Title: Negative-mode metabolite profile of sow endometrium across gestation diets

Landrace × Yorkshire sows were fed low- or high-fiber diets, with or without 0.05% N-carbamylglutamate (NCG), from breeding through the 114-day gestation, and endometrium was then collected after euthanasia. NCG is a stable analogue of N-acetylglutamate that activates carbamoyl phosphate synthetase I and so promotes the body's own arginine synthesis. This page pools all four diets to show which small polar molecules are detected in endometrium by reverse-phase LC-MS in negative ion mode.

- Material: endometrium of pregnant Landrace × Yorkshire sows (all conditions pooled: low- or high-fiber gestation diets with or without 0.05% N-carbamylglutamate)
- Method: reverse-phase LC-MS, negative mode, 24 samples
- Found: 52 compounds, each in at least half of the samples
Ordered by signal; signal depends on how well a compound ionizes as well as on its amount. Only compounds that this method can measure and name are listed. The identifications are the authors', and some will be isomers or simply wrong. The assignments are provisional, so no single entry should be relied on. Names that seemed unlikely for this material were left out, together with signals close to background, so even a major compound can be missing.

1. Gluconic acid
2. Phosphate
3. Glutamine
4. Pantothenic acid
5. Malic acid
6. Inosine
7. Threonine
8. Xanthine
9. Glyceric acid
10. Inositol
11. Succinic acid
12. Citric acid
13. Asparagine
14. Hydroxyphenyllactic acid
15. Glycerophosphoinositol
16. 2-Oxoglutaric acid
17. Histidine
18. Ketoleucine
19. N-Acetylalanine
20. Pseudouridine
21. Guanosine
22. Tyrosine
23. ADMA or SDMA
24. LPE 18:1
25. Isobutyrylglycine
26. LPC 18:2
27. Orotic acid
28. Tryptophan
29. Aconitic acid
30. 2-Aminoadipic acid
31. 2-Hydroxyglutaric acid
32. N-Acetylaspartic acid
33. N-Acetylglutamic acid
34. cis-Aconitic acid
35. N-Acetylneuraminic acid
36. Glu-Ala
37. LPE 16:0
38. Glycerol 2-phosphate
39. Methylmalonic acid
40. Indoxyl sulfate
41. Phosphoethanolamine
42. UMP
43. Uric acid
44. Isovalerylglycine
45. 3-Hydroxydodecanoic acid
46. Deoxyinosine
47. Asp-Leu
48. Docosahexaenoic acid
49. 3-Hydroxydecanoic acid
50. UDP-galactose
51. 4-Pyridoxic acid
52. Ile-Leu

Several citric acid cycle intermediates are detected, including malic, succinic, citric, 2-oxoglutaric and aconitic acids, alongside nucleosides and purines such as inosine, guanosine and xanthine. Endometrium is well vascularised, so part of what is measured comes from blood within the tissue.